== Small molecules in rumen fluid of Holstein dairy cows on a basal total mixed ration (HILIC LC-MS, negative mode) ==

Rumen fluid was sampled by oral stomach tube three hours after morning feeding from multiparous Holstein cows fed a standard total mixed ration. These cows were the controls in a trial of Perilla frutescens leaf supplementation. The cell-free supernatant was extracted with cold organic solvent and analysed by hydrophilic-interaction liquid chromatography and mass spectrometry in negative ion mode. Rumen fluid reflects both the feed and the metabolism of the rumen's microbial community.

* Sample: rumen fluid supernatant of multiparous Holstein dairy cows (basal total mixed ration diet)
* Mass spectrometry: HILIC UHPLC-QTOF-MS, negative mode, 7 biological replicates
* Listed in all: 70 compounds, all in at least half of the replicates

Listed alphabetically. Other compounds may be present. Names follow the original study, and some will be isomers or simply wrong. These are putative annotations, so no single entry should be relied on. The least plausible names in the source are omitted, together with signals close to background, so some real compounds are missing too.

* 2-Hydroxy-3-methylbutyric acid
* 2-Hydroxybutyric acid
* 3-(3-Hydroxyphenyl)propanoic acid
* 3-Hydroxybutyric acid
* 3-Hydroxyphenylacetic acid
* 4-Hydroxycinnamic acid
* Adenine
* Alanine
* Allantoin
* Arachidic acid
* Aspartic acid
* Azelaic acid
* Benzoic acid
* Cellobiose
* Citrulline
* Cytidine
* Cytosine
* Daidzein
* Deoxycytidine
* Deoxyguanosine
* Deoxyinosine
* Deoxyuridine
* Equol
* FA 20:1
* Fructose
* Galacturonic acid
* Genistein
* Glutamic acid
* Glutaric acid
* Glyceric acid
* Guanosine
* Heptadecanoic acid
* Hydroxyisocaproic acid
* Hydroxyphenyllactic acid
* Hypoxanthine
* Indole-3-acetic acid
* Indole-3-propionic acid
* Inosine
* Isobutyric acid
* Isocaproic acid
* Isoleucine
* Ketoleucine
* Lactic acid
* Linoleic acid
* Malic acid
* Malonic acid
* Methionine
* N-Acetylalanine
* Nicotinic acid
* p-Cresol
* Palmitic acid
* Palmitoleic acid
* Pantothenic acid
* Pentadecanoic acid
* Phenyllactic acid
* Phenylpyruvic acid
* Pipecolic acid
* Proline
* Propionic acid
* Pseudouridine
* Quinic acid
* Ribose
* Serine
* Succinic acid
* Threonine
* Tryptophan
* Uracil
* Uridine
* Valine
* Xanthine

Many of the compounds are products of microbial fermentation, including the volatile fatty acids propionic, isobutyric and isocaproic acid and odd-chain fatty acids such as pentadecanoic and heptadecanoic acid. Aromatic amino acid breakdown products such as phenyllactic acid, hydroxyphenyllactic acid, indole-3-propionic acid and p-cresol also appear. Plant isoflavones (daidzein, genistein) were detected together with equol, a microbial metabolite of daidzein, along with nucleosides and bases that likely come from microbial nucleic acid turnover.